## Metabolites in the hindgut of Yellow River carp on a control diet, positive-ion HILIC

Hindgut tissue was taken from Yellow River carp (Cyprinus carpio haematopterus) that were fed a basal control diet and not exposed to bacteria. These fish are the reference group in a study of dietary emodin and resistance to Aeromonas hydrophila. Emodin is a plant anthraquinone used as a feed immunostimulant. Polar extracts were profiled by untargeted HILIC LC-MS/MS in positive-ion mode.

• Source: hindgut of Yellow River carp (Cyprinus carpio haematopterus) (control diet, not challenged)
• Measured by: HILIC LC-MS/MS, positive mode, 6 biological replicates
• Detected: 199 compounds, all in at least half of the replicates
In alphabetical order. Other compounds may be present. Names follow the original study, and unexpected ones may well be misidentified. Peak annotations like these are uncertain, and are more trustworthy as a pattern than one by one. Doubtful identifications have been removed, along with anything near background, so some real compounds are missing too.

• 1-Methylguanine
• 1-Methylguanosine
• 4-Guanidinobutanoic acid
• 5'-Methylthioadenosine
• Acetylcholine
• ADMA
• Ala-Arg
• Ala-Gln
• Ala-Lys
• Ala-Pro
• AMP
• Arg-Ala
• Arg-Glu
• Arg-Gly
• Arg-Leu
• Arg-Phe
• Arg-Pro
• Arginine
• Asn-Arg
• Asn-Ile
• Asn-Lys
• Asn-Pro
• Asp-Ala
• Asp-Arg
• Asp-Gln
• Asp-Gly
• Asp-Lys
• Aspartic acid
• CAR 10:1
• CAR 12:0
• CAR 14:2
• CAR 16:0
• CAR 16:1
• CAR 18:1
• CAR 18:2
• CAR 2:0
• CAR 3:0
• CAR 4:0
• CAR 5:0
• CAR 6:0
• CAR 8:0
• Carnitine
• Cer 18:1;O2/16:0
• Citrulline
• Creatine
• Cystine
• Cytidine
• Deoxyadenosine
• gamma-Glu-Gln
• gamma-Linolenic acid
• Gln-Gln
• Gln-Leu
• Gln-Lys
• Gln-Phe
• Gln-Pro
• Gln-Thr
• Gln-Trp
• Glu-Ala
• Glu-Pro
• Glu-Trp
• Glu-Val
• Glutarylcarnitine
• Gly-Lys
• Gly-Pro
• Gly-Ser
• Gly-Thr
• Gly-Trp
• Glycerophosphocholine
• Glycerophosphoinositol
• Glycine
• HexCer 18:1;O2/16:0
• His-Ala
• His-Asn
• His-Glu
• His-Ile
• His-Lys
• His-Phe
• His-Pro
• His-Trp
• Ile-Glu
• Ile-Pro
• Ile-Thr
• Leu-Ala
• Leu-Gly
• Leu-Ile
• Leu-Met
• Leu-Ser
• Leu-Tyr
• LPA 18:2
• LPC 16:0
• LPC 18:1
• LPC 18:2
• LPC 20:3
• LPC 20:4
• LPC O-16:0
• LPC O-18:0
• LPC P-16:0
• LPE 14:0
• LPE 18:0
• LPE 22:4
• LPI 18:0
• LPI 18:1
• LPS 18:0
• Lys-Ala
• Lys-Asp
• Lys-Gly
• Lys-Ile
• Lys-Leu
• Lys-Met
• Lys-Phe
• Lys-Pro
• Lys-Thr
• Lys-Val
• Maltose
• Met-Gln
• Met-Met
• Methionine sulfoxide
• MG 18:2
• N-Acetylarginine
• N-Acetylasparagine
• N-Acetylputrescine
• N6,N6,N6-Trimethyllysine
• N6-Acetyllysine
• N6-Methyllysine
• NAE 18:1
• NAE 18:2
• Nicotinamide
• Nicotinic acid
• PC 14:0_16:0
• PC 16:0_16:0
• PC 16:0_18:1
• PC 16:0_18:2
• PC 16:0_20:5
• PC 16:0_22:6
• PC 18:0_20:4
• PC 18:1
• PC 22:6_22:6
• PC 40:5
• PC O-16:0/18:1
• PC O-16:0/20:4
• PC O-16:0/22:6
• PC O-18:1_20:4
• PC O-18:1_22:6
• PC P-16:0_18:1
• PC P-18:0/18:1
• PE 18:0_18:2
• Phe-Asp
• Phe-Pro
• Phenylalanine
• Phosphocholine
• Pro-Ala
• Pro-Arg
• Pro-Gln
• Pro-Hyp
• Pro-Met
• Pro-Pro
• Pro-Ser
• Pro-Val
• Proline
• Pyridoxine
• Ser-Arg
• Ser-Gln
• Ser-Met
• Ser-Phe
• Ser-Ser
• Ser-Thr
• Ser-Val
• Serine
• SM 18:1;O2/18:0
• SM 18:1;O2/18:1
• SM 18:1;O2/24:1
• Sphinganine
• Thr-Ala
• Thr-Arg
• Thr-Asp
• Thr-Glu
• Thr-Phe
• Threonine
• Trigonelline
• Trp-Leu
• Trp-Phe
• Trp-Pro
• Trp-Thr
• Tryptophan
• Tyr-Glu
• Tyr-Gly
• Tyr-Pro
• Tyr-Thr
• Tyr-Val
• Tyramine
• Tyrosine
• Uridine
• Urocanic acid
• Val-Arg
• Val-Glu
• Val-Gly
• Val-Pro
• Val-Ser
• Valine

A series of acylcarnitines from CAR 2:0 to long-chain species was detected alongside free carnitine, which reflects mitochondrial fatty acid handling in intestinal tissue. Membrane lipids include many phosphatidylcholines, some with EPA or DHA chains and some ether-linked, as well as sphingomyelins and lysophospholipids. Trigonelline and maltose are most likely of dietary origin.